Leaf phytohormone levels in maize B73 seedlings through PEG osmotic stress and re-watering

Maize B73 seedlings were exposed to PEG-6000, a large polymer that lowers the water potential of the medium without entering cells and so mimics drought. Leaves were sampled before treatment, after 48 h and 96 h of stress, and 48 h after the PEG was removed. A targeted panel of plant hormones and their precursors was quantified.

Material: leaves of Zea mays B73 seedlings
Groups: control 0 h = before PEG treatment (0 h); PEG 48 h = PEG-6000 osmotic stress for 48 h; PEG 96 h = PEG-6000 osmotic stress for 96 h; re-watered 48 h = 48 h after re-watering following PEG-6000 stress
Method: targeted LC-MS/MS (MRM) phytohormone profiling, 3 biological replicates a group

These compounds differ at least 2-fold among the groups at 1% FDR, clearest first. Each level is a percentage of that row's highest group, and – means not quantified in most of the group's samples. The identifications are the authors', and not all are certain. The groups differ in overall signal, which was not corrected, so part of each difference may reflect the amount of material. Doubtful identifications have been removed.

| Molecule | control 0 h | PEG 48 h | PEG 96 h | re-watered 48 h |
| --- | --- | --- | --- | --- |
| Abscisic acid | 6 | 81 | 100 | 3 |
| Tryptophan | 5 | 41 | 100 | 10 |
| JA-Val | 5 | 100 | 79 | 31 |
| Jasmonoylisoleucine | 6 | 74 | 100 | 29 |
| Phenylalanine | 29 | 73 | 100 | 18 |
| Jasmonic acid | 10 | 100 | 58 | 29 |
| Oxindole-3-acetic acid | 55 | 27 | 55 | 100 |
| Abscisic aldehyde | 26 | 50 | 100 | 56 |
| Indole-3-acetyl-aspartic acid | 53 | 66 | 100 | 30 |

Abscisic acid, the central drought hormone, climbs through the stress and falls after re-watering to below its pre-treatment level. Jasmonic acid and its valine conjugate peak at 48 h, and the active jasmonoyl-isoleucine peaks at 96 h. The reference is the pre-treatment sample and not a time-matched unstressed control, so a few days of seedling growth are included in each comparison.